**Serum metabolites in ApcMin/+ versus wild-type mice on a high-fat diet, positive ion mode**

ApcMin/+ mice carry a truncating Apc mutation and spontaneously form many intestinal adenomas, a model of familial adenomatous polyposis. Male mutant and wild-type C57BL/6J mice were fed a 60% fat diet and gavaged daily with water for 10 weeks from eight weeks of age. Serum was profiled by untargeted HILIC LC-MS in positive ion mode.

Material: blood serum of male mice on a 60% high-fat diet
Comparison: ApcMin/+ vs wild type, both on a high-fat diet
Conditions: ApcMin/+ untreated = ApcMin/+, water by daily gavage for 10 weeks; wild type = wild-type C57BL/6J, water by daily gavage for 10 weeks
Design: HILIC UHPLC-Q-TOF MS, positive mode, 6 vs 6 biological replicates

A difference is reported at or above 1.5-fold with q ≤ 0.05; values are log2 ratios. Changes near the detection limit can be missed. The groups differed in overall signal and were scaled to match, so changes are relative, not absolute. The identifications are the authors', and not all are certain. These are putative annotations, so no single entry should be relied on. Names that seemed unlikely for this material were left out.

Of 109 compounds compared, 10 were higher and 6 lower in “ApcMin/+ untreated” than in “wild type”.

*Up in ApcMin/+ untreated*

| molecule | log2 ratio | replicates agreeing |
| --- | --- | --- |
| Arg-Pro | +3.5 | 6/6 |
| Trimethylamine N-oxide | +2.7 | 6/6 |
| CAR 5:0 | +2.1 | 6/6 |
| Threonine | +1.8 | 6/6 |
| Phenylalanine | +1.6 | 6/6 |
| CAR 16:0;OH | +1.4 | 6/6 |
| DG 16:0_18:1 | +1.3 | 6/6 |
| 3-Aminoisobutyric acid | +1.2 | 6/6 |
| Cholesterol | +0.9 | 6/6 |
| CAR 16:0 | +0.8 | 6/6 |

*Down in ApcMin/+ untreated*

| name | log2 ratio | replicates agreeing |
| --- | --- | --- |
| FA 18:3 | -1.1 | 6/6 |
| Glycerophosphocholine | -1.0 | 6/6 |
| Nicotinamide | -1.0 | 6/6 |
| Aspartic acid | -1.0 | 6/6 |
| Glu-Ala | -0.7 | 6/6 |
| CAR 6:0 | -0.6 | 6/6 |

Arg-Pro, trimethylamine N-oxide, CAR 5:0, long-chain acylcarnitines, threonine and phenylalanine are higher in ApcMin/+ serum, while glycerophosphocholine and nicotinamide are lower. Trimethylamine N-oxide is formed in the liver from trimethylamine made by gut bacteria, so its rise may partly reflect differences in microbiota between the two sets of mice.